Kernel metabolites of browning-resistant chestnut 'Yanshanzaofeng' after six months at 2 °C versus harvest

Nuts of the Chinese chestnut (Castanea mollissima) cultivar 'Yanshanzaofeng', which resists kernel browning, were kept at 2 °C and 90% humidity in perforated polyethylene bags. Kernels after six months were compared with kernels at harvest. Chestnut kernels are rich in gallic-acid-based hydrolysable tannins, and browning is generally linked to phenolic oxidation. Metabolites were profiled by widely targeted UPLC-MS/MS.

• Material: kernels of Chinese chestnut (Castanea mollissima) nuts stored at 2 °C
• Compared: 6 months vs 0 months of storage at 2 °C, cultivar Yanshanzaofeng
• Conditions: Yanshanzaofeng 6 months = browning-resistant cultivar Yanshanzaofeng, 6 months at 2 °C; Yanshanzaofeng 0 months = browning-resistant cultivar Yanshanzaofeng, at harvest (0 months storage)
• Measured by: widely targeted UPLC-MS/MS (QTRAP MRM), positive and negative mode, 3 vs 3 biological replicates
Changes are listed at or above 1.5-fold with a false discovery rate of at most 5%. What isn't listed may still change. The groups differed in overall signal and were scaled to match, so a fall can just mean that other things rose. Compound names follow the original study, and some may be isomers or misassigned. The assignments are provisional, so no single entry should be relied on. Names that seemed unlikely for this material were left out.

Of 119 compounds compared, 22 were higher and 30 lower in “Yanshanzaofeng 6 months” than in “Yanshanzaofeng 0 months”.

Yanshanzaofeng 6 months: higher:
Methyl gallate (tentative): 20x, 3/3 agree; Ellagic acid-4-O-glucoside: 16x, 3/3 agree; Ellagic acid: 9.7x, 3/3 agree; 2-O-Galloylglucose: 6.4x, 3/3 agree; Trehalose 6-phosphate: 6.3x, 3/3 agree; Proline (tentative): 5.8x, 3/3 agree; Arginine: 5.4x, 3/3 agree; Hyperoside (tentative): 4.5x, 3/3 agree; Histidine: 4.3x, 3/3 agree; Glutathione: 4.1x, 3/3 agree; Tryptophan: 4x, 3/3 agree.
Thiamine: 3.8x, 3/3 agree; Isoquercitrin (tentative): 3.3x, 3/3 agree; Uridine: 3.2x, 3/3 agree; Ascorbic acid: 3.1x, 3/3 agree; Coumaroylquinic acid: 3x, 3/3 agree; LPC 18:3: 2.7x, 3/3 agree; Hypoxanthine: 2.2x, 3/3 agree; Phosphoethanolamine: 1.9x, 3/3 agree; Maltotriose: 1.8x, 3/3 agree.

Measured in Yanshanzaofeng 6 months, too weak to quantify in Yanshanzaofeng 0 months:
1,2,3-Tri-O-galloyl-beta-D-glucose: 3/3 replicates; Gallic acid: 3/3 replicates.

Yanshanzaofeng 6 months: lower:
Nicotinamide: 14x, 3/3 agree; S-Adenosylmethionine: 12x, 3/3 agree; 5'-Methylthioadenosine: 11x, 3/3 agree; Raffinose (tentative): 9.2x, 3/3 agree; Guanosine (tentative): 8.7x, 3/3 agree; LPE 18:1 (tentative): 7.5x, 3/3 agree; Hydroxycinnamoylquinic acid (tentative): 7x, 3/3 agree; Phosphoenolpyruvic acid: 6.1x, 3/3 agree; 3-Phosphoglyceric acid: 4.1x, 3/3 agree.
LPC 18:1 (tentative): 3.9x, 3/3 agree; Adenine (tentative): 3.7x, 3/3 agree; Malic acid: 3.6x, 3/3 agree; MG 18:2 (tentative): 3.4x, 3/3 agree; S-Adenosylhomocysteine: 3.2x, 3/3 agree; Procyanidin B1: 3x, 3/3 agree; Pyridoxamine: 2.9x, 3/3 agree; Malonic acid: 2.7x, 3/3 agree; Glyceric acid: 2.7x, 3/3 agree.
Glucose 6-phosphate (tentative): 2.5x, 3/3 agree; Digalactosylglycerol: 2.5x, 3/3 agree; Glucose 1-phosphate (tentative): 2.4x, 3/3 agree; Pyridoxine: 2.4x, 3/3 agree; Glycerophosphoglycerol: 2.3x, 3/3 agree; Asparagine: 2.1x, 3/3 agree; Ornithine: 2.1x, 3/3 agree; Glycerophosphoinositol: 2x, 3/3 agree; Monoacylglycerol 18:3 (tentative): 1.8x, 3/3 agree.
Galactose (tentative): 1.8x, 3/3 agree; UDP: 1.7x, 3/3 agree; MG 18:3 (tentative): 1.6x, 3/3 agree.

Methyl gallate, ellagic acid glucoside and ellagic acid rose strongly, and gallic acid and trigalloylglucose were detected only after storage, pointing to release of tannin building blocks. Glutathione, ascorbic acid and flavonol glycosides such as hyperoside increased. Nicotinamide, S-adenosylmethionine, 5'-methylthioadenosine and raffinose fell, as did the glycolytic intermediates phosphoenolpyruvate and 3-phosphoglycerate.